# Metabolite changes in Aeromonas veronii C4 lacking tmRNA (ssrA deletion), negative-mode LC-MS

Transfer-messenger RNA (tmRNA), encoded by ssrA, rescues ribosomes stalled on truncated mRNAs through trans-translation and tags the unfinished protein for degradation. An ssrA deletion strain of the fish pathogen Aeromonas veronii C4, which forms more persister cells when exposed to the β-lactam cefotaxime, was compared with its wild-type parent after 20 hours of culture. Cell extracts were profiled by untargeted HILIC LC-MS in negative ion mode.

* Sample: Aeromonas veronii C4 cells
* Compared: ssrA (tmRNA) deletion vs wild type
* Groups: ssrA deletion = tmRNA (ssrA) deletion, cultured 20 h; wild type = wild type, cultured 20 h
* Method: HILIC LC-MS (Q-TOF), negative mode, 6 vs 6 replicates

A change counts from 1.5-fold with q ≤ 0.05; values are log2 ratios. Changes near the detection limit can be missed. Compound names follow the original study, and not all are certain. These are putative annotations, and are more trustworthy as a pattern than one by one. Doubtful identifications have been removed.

Of 43 compounds tested, 13 were higher and none lower in “ssrA deletion” than in “wild type”.

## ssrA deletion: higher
Name,Log2 fold change
Pyruvic acid,+1.4
Guanosine,+1.4
Xanthosine,+1.3
"Cytidine 2',3'-cyclic phosphate",+1.2
Pseudouridine,+1.2
GMP,+1.1
5-Methyluridine,+1.0
Lactic acid,+1.0
"Fructose 1,6-bisphosphate",+1.0
Uracil,+0.9
Phenylalanine,+0.8
Deoxyuridine,+0.6
Xanthine,+0.6

Most of the compounds higher in the deletion strain are nucleosides, nucleobases and RNA-derived products such as pseudouridine, 5-methyluridine and cytidine 2',3'-cyclic phosphate, which together point to greater RNA turnover. Pyruvic acid, lactic acid and fructose 1,6-bisphosphate are also higher. Only one deletion strain was compared with its parent.